Title: Escherichia coli clinical isolate MS14386: polar metabolites after 2 h in pooled human serum versus RPMI 1640

This Escherichia coli isolate came from the blood of a patient with sepsis. After overnight growth in rich broth, the cells were incubated for two hours either in pooled human serum or in RPMI 1640 medium, then quenched, washed and profiled by targeted GC-MS/MS. RPMI 1640 is a glucose-rich defined medium, whereas serum offers a different mix of sugars, amino acids and lipids.

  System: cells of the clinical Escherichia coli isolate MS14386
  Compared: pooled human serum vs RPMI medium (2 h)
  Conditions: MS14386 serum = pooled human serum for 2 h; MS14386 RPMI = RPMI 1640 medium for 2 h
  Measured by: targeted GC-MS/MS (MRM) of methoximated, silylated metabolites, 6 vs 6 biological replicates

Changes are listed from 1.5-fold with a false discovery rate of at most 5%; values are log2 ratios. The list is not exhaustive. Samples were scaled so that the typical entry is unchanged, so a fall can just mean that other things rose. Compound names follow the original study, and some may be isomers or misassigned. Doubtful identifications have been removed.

Of 98 compounds compared, 7 were higher and 14 lower in “MS14386 serum” than in “MS14386 RPMI”.

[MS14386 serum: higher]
molecule	log2_ratio	same_direction_in	q
Methylsuccinic acid	+2.4	6/6	0.001
Lysine	+1.5	4/4	0.01
Oleic acid	+1.3	6/6	0.0003
1-Hexadecanol	+0.9	6/6	0.0005
3-Hydroxybutyric acid	+0.9	6/6	0.0008
Glutaric acid	+0.8	6/6	0.002
Tyrosine	+0.8	6/6	0.0004

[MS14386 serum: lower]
compound	log2_ratio	same_direction_in	q
Inosine	-2.9	4/4	0.004
Glucose	-2.8	6/6	0.0006
Maltose	-2.6	6/6	0.0002
Erythritol	-2.5	6/6	0.0004
2-Hydroxyglutaric acid	-2.2	6/6	0.002
Phenylacetic acid	-2.1	6/6	0.003
4-Aminobenzoic acid	-1.6	4/4	0.01
beta-Alanine	-1.5	6/6	0.03
4-Hydroxybenzoic acid	-1.4	6/6	0.002
Pyruvic acid	-1.1	5/6	0.04
Trehalose	-1.1	6/6	0.009
2-Phosphoglyceric acid	-1.1	6/6	0.007
2-Hydroxy-3-methylbutyric acid	-1.0	6/6	0.03
Threonine	-1.0	6/6	0.006

Cells in serum hold far less free glucose, maltose and trehalose, along with less pyruvate and 2-phosphoglycerate. This fits a shift away from the glucose-rich medium. Lysine, oleic acid and 3-hydroxybutyric acid, all present in serum, are higher in serum-exposed cells.